# Dehydrophytosphingosine

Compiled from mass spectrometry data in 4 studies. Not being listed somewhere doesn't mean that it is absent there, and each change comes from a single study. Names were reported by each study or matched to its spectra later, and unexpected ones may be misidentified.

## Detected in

- leaf (Avena sativa)	1 study
- feces (Homo sapiens)	1 study
- feces (Mus musculus)	1 study
- cecal content (Sus scrofa)	1 study